## Plasma triacylglycerol species across leptin-deficient ob/ob and wild-type mice on chow or high-fat diet

Male ob/ob mice, which lack leptin and so overeat and become obese, were compared with wild-type C57BL/6J mice. Each genotype was either kept on a carbohydrate-rich chow diet or switched to a 55%-fat diet from 12 weeks of age, and all mice were killed at 4 months. Chow feeding, especially in hyperphagic ob/ob mice, favours hepatic de novo lipogenesis, which makes mainly palmitate and oleate, while a high-fat diet suppresses it. Plasma lipids were measured by direct-infusion mass spectrometry, which resolves triacylglycerols only by total carbons and double bonds.

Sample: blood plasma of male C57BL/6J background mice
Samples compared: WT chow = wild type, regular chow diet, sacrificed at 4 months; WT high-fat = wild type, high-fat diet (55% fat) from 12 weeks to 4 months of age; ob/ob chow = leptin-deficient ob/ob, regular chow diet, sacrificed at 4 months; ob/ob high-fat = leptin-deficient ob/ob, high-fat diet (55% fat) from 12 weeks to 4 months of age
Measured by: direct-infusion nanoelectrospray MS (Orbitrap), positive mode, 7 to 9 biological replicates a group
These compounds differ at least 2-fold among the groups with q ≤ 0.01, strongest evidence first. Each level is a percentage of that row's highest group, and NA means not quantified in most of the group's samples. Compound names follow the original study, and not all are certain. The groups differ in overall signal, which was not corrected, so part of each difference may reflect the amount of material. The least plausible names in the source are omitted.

| Name | WT chow | WT high-fat | ob/ob chow | ob/ob high-fat |
| --- | --- | --- | --- | --- |
| TG 52:5 | 60 | 100 | 4 | 58 |
| TG 52:2 | 31 | 10 | 100 | 30 |
| TG 56:9 | 100 | 85 | 12 | 57 |
| TG 52:6 | 54 | 100 | 17 | 15 |
| TG 52:4 | 62 | 100 | 16 | 55 |
| TG 54:5 | 38 | 100 | 19 | 85 |
| TG 50:1 | 47 | 9 | 100 | 33 |
| TG 54:6 | 42 | 100 | 21 | 59 |
| TG 58:10 | 73 | 100 | 10 | 72 |
| TG 54:3 | 17 | 15 | 100 | 38 |
| TG 56:6 | 11 | 44 | 58 | 100 |
| TG 56:3 | 20 | 23 | 100 | 16 |
| TG 54:8 | 55 | 100 | 24 | 22 |
| TG 54:7 | 75 | 100 | 29 | 54 |
| TG 50:3 | 100 | 29 | 42 | 53 |
| TG 58:11 | 50 | 100 | 27 | 25 |
| TG 58:9 | 100 | 68 | 32 | 77 |
| TG 58:8 | 65 | 35 | 100 | 65 |
| TG 54:4 | 47 | 66 | 45 | 100 |
| TG 50:4 | 99 | 100 | 18 | 79 |
| TG 56:5 | 35 | 59 | 61 | 100 |

Less unsaturated species such as TG 52:2, 50:1, 54:3 and 56:3 peak in ob/ob mice on chow, the group expected to have the most de novo lipogenesis. Highly unsaturated species such as TG 52:6, 54:8 and 58:11 peak in wild-type mice on the high-fat diet. The make-up of the dietary fat is not stated, so diet-driven polyunsaturated species may partly reflect what was eaten.